## 7-Methylxanthine

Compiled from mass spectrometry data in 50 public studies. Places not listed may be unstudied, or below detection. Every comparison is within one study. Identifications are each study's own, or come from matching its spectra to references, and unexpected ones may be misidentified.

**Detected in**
• blood serum (Homo sapiens)	13 studies
• blood plasma (Homo sapiens)	13 studies
• feces (Homo sapiens)	7 studies
• urine (Homo sapiens)	5 studies
• leaf (Camellia sinensis)	3 studies
• feces (Mus musculus)	2 studies
• cecal contents (Gallus gallus)	1 study
• liver (Homo sapiens)	1 study
• cerebrospinal fluid (Homo sapiens)	1 study
• seminal plasma (Homo sapiens)	1 study
• bronchial epithelial lining fluid (Homo sapiens)	1 study
• nasal lavage fluid (Homo sapiens)	1 study
• sputum (Homo sapiens)	1 study
• breast milk (Homo sapiens)	1 study
• sweat (Homo sapiens)	1 study
• skin (Homo sapiens)	1 study
• blood plasma (Homo sapiens with Trypanosoma brucei)	1 study
• blood plasma (Sus scrofa)	1 study
• feces (Sus scrofa)	1 study

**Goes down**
• human EDTA blood plasma from adults in HLA-identical sibling stem cell transplant pairs; acute GVHD onset vs no GVHD (day 90), allogeneic stem cell transplant recipients: 4.4× (n=26)
• human EDTA blood plasma from adults in HLA-identical sibling stem cell transplant pairs; transplant recipients at acute GVHD onset vs healthy sibling donors: 5.9× (n=26)
• serum of adult COVID-19 patients without major comorbidities; fatal vs asymptomatic COVID-19: 1.7× (n=16)